Title: Muramic acid

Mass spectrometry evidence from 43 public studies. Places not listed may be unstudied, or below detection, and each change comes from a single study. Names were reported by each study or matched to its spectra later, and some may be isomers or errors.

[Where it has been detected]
* feces (Mus musculus)	12 studies
* feces (Homo sapiens)	7 studies
* cecal contents (Gallus gallus)	2 studies
* cecal contents (Mus musculus)	2 studies
* intestinal contents (Mus musculus)	2 studies
* rumen fluid (Bos grunniens)	1 study
* feces (Bos taurus)	1 study
* rectal contents (Bos taurus)	1 study
* feces (Capra hircus)	1 study
* colon (Macaca fascicularis)	1 study
* gut contents (Mus musculus)	1 study
* colon contents (Mus musculus)	1 study
* rumen fluid (Ovis aries)	1 study
* colonic contents (Ovis aries)	1 study
* feces (Ovis aries)	1 study
* cecal contents (Rattus norvegicus)	1 study
* feces (Rattus norvegicus)	1 study
* feces (Rhinolophus ferrumequinum)	1 study
* compost (microbial community)	1 study
* rhizosphere soil (microbial community with Arachis hypogaea)	1 study

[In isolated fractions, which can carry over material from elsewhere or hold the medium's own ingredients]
* cultured cells, outer membrane vesicles (Escherichia coli)	1 study
* seawater, dissolved fraction (microbial community)	1 study

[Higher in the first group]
* cefoperazone in drinking water vs clean water — feces of mice — 7.7-fold (n=5)

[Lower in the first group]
* infants vs their mothers, 3 months postpartum — stool of human infants vs stool of postpartum mothers — 8.2-fold (n=41)
* doxorubicin (5 mg/kg weekly, 5 weeks) vs saline — feces of male C57BL/6 mice — 2.4-fold (n=8)
* early supplementary milk replacer vs sow's milk only — jejunal contents of 21-day-old Bamei suckling piglets — 3.1-fold (n=17)